## LPC 24:0

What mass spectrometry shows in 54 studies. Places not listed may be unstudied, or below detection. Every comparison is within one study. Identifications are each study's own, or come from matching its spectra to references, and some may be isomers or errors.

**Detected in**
  blood plasma (Homo sapiens) [14 studies]
  blood serum (Homo sapiens) [7 studies]
  blood serum (Mus musculus) [7 studies]
  liver (Mus musculus) [3 studies]
  blood plasma (Mus musculus) [2 studies]
  quadriceps muscle (Mus musculus) [2 studies]
  brain (Mus musculus) [2 studies]
  blood serum (Rattus norvegicus) [2 studies]
  HEK293 cells (Homo sapiens) [1 study]
  blood (Homo sapiens) [1 study]
  PC-3M cells (Homo sapiens) [1 study]
  skin (Homo sapiens) [1 study]
  patient-derived xenograft tumor (Homo sapiens with Mus musculus) [1 study]
  MCF-7 cells (Homo sapiens) [1 study]
  MDA-MB-231 cells (Homo sapiens) [1 study]
  esophageal squamous cell carcinoma cells (Homo sapiens) [1 study]
  glioblastoma xenograft (Homo sapiens with Mus musculus) [1 study]
  OVCAR-8 cells (Homo sapiens) [1 study]
  Panc 10.05 cells (Homo sapiens) [1 study]
  blood plasma (Macaca mulatta with Plasmodium knowlesi) [1 study]
  tear fluid (Mus musculus) [1 study]
  MSIE cells (Mus musculus) [1 study]
  cecal contents (Mus musculus) [1 study]
  gastrocnemius muscle (Mus musculus) [1 study]
  lung (Mus musculus) [1 study]
  prostate (Mus musculus) [1 study]
  placenta (Mus musculus) [1 study]
  fetal serum (Mus musculus) [1 study]
  embryonic fibroblasts (Mus musculus) [1 study]
  skin (Mus musculus) [1 study]
  striatum (Mus musculus) [1 study]
  heart (Mus musculus) [1 study]
  feces (Mus musculus) [1 study]
  blood plasma (Rattus norvegicus) [1 study]
  blood serum (Sus scrofa) [1 study]

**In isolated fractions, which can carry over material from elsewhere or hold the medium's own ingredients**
  bone marrow, blood plasma (Macaca mulatta with Plasmodium knowlesi) [1 study]

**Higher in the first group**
  brain tissue (cortex, hippocampus and thalamus) of male C57BL/6J mice; stroke ipsilateral vs sham, 8 weeks: 1.7x (n=6)
  immortalized mouse embryonic fibroblasts (Pkm2 floxed, Cre-ER); Pkm2 knockout (4-hydroxytamoxifen-induced Cre-ER) vs wild type: 1.9x (n=4)
  immortalized mouse small intestinal epithelial (MSIE) cells; 2 mM butyrate (2 days) vs untreated: 1.9x (n=4)
  human OVCAR-8 ovarian carcinoma cells; MBOAT7 sgRNA vs non-targeting sgRNA, both with empty vector: 1.6x (n=3)
  human OVCAR-8 ovarian carcinoma cells; MBOAT7 sgRNA vs non-targeting sgRNA, both with MMD overexpression: 2.2x (n=3)
  dorsolateral prostate lobes of 24-week-old FVB mice; Hi-MYC vs wild type, both on control diet: 2.7x (n=6)
  dorsolateral prostate lobes of 24-week-old FVB mice; Hi-MYC vs wild type, both on high-fat diet: 2.4x (n=6)

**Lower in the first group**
  skin biopsies from the lower leg of older human adults; acute wound edge day 7 vs unwounded skin: 1.6x (n=13)
  skin biopsies from the lower leg of older human adults; chronic venous ulcer edge vs unwounded skin: 3.5x (n=9)